# Anthocyanin-derived pigments and a dipeptide across four quality tiers of Chilean Cabernet Sauvignon wine

Single-vineyard Cabernet Sauvignon wines from the 2018 Chilean harvest were all made with one standardized red winemaking protocol. A winery's classification, based on each vineyard's historical quality and expert tasting, ranks them as standard, standard plus, premium and super-premium. Compounds were profiled by untargeted reversed-phase LC–MS in positive ion mode.

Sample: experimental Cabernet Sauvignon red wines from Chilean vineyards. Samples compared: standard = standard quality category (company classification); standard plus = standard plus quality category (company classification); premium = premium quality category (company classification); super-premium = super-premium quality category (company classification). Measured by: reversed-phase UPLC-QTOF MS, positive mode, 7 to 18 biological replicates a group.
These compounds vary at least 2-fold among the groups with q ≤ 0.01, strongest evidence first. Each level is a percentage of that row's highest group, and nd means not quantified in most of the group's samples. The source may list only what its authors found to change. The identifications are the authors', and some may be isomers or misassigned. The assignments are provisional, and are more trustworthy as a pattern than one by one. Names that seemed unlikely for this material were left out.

| Compound | standard | standard plus | premium | super-premium |
| --- | --- | --- | --- | --- |
| Tyr-Phe | 12 | 27 | 48 | 100 |
| Vitisin B | 18 | 42 | 37 | 100 |
| Catechin-ethyl-malvidin 3-glucoside or Epicatechin-ethyl-malvidin 3-glucoside | 23 | 23 | 46 | 100 |
| Malvidin 3-(6''-p-coumaroyl)glucoside-ethyl-catechin | 27 | 32 | 44 | 100 |
| Oxovitisin A | 40 | 56 | 60 | 100 |
| Methylpyranomalvidin 3-glucoside | 46 | 48 | 71 | 100 |

Most of the varying compounds peak in the super-premium wines. These are pigments that form from grape anthocyanins during and after fermentation: pyranoanthocyanins such as vitisin B, oxovitisin A and methylpyranomalvidin glucoside, and ethyl-bridged anthocyanin–flavanol adducts. The dipeptide Tyr-Phe shows the same pattern.